Pyroglutamylproline

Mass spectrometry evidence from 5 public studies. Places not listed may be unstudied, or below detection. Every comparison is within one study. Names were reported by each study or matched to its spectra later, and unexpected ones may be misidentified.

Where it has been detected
  feces (Homo sapiens)  3 studies
  saliva (Homo sapiens)  1 study

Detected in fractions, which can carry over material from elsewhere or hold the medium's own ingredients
  cultured cells, culture medium (Rhizopus microsporus)  1 study
  cultured cells, culture medium (Saccharomyces cerevisiae)  1 study